Serum metabolites in human diffuse large B-cell lymphoma patients with low hydroxybutyrate dehydrogenase

Blood serum was collected at diagnosis, before rituximab-based chemotherapy, from patients with diffuse large B-cell lymphoma whose serum hydroxybutyrate dehydrogenase (HBDH) activity was low. HBDH is a routine clinical enzyme assay that largely reflects the heart-type lactate dehydrogenase isoenzymes (LDH1 and LDH2, rich in the LDHB subunit), which also reduce 2-oxobutyrate. Serum small molecules were profiled by gas chromatography–mass spectrometry after silylation and matched against a library of reference standards.

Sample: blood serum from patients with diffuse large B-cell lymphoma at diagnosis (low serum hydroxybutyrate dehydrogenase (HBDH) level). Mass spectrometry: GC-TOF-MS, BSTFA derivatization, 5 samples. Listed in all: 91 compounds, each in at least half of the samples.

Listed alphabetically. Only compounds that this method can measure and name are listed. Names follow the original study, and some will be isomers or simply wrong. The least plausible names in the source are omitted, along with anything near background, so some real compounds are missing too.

* 2,3-Dihydroxybutyric acid
* 2,4-Dihydroxybutanoic acid
* 2-Aminobutyric acid
* 2-Hydroxy-3-methylbutyric acid
* 2-Oxoglutaric acid
* 3,4-Dihydroxybutyric acid
* 3-Hydroxybutyric acid
* 3-Hydroxyisovaleric acid
* 3-Methyl-2-oxovaleric acid
* 5-Hydroxypipecolic acid
* Acetylglycine
* Alanine
* alpha-Tocopherol
* Aminomalonic acid
* Arabitol
* Arachidic acid
* Arachidonic acid
* Asparagine
* Aspartic acid
* Benzoic acid
* beta-Alanine
* Caproic acid
* Cholesterol
* Citric acid
* Creatinine
* Cysteine
* Cystine
* Dihomo-gamma-linolenic acid
* Docosahexaenoic acid
* Ethanolamine
* Fructose
* Fumaric acid
* Gluconic acid
* Glucose
* Glutamic acid
* Glutamine
* Glyceraldehyde
* Glyceric acid
* Glycerophosphoric acid
* Glycine
* Glycolic acid
* Guanidinosuccinic acid
* Heptadecanoic acid
* Histidine
* Hydroxyproline
* Hypoxanthine
* Indole-3-acetamide
* Isoleucine
* Ketoleucine
* Lactic acid
* Lanthionine
* Leucine
* Linoleic acid
* Lysine
* Malic acid
* Mannitol
* Methionine
* myo-Inositol
* Myristic acid
* N-Acetylglutamine
* Nonanoic acid
* Oleic acid
* Ornithine
* Oxalic acid
* p-Cresol
* Palmitic acid
* Palmitoleic acid
* Pentonic acid
* Phenylalanine
* Phosphate
* Picolinic acid
* Pipecolic acid
* Proline
* Pseudouridine
* Pyroglutamic acid
* Ribose phosphate
* S-Methylcysteine
* Serine
* Stearic acid
* Succinic acid
* Threitol
* Threonic acid
* Threonine
* Tryptophan
* Tyrosine
* Urea
* Uric acid
* Uridine
* Valine
* Xanthine
* Xylose

The panel covers the usual chemistry of a derivatized serum extract: most proteinogenic amino acids, tricarboxylic acid cycle intermediates, lactate, the ketone body 3-hydroxybutyric acid, sugars and polyols, urea, uric acid, creatinine, cholesterol and free fatty acids from caproic to docosahexaenoic acid. Compounds such as mannitol, benzoic acid, p-cresol and indole-3-acetamide may come from diet or gut microbes rather than from host metabolism. The list is not ranked by amount.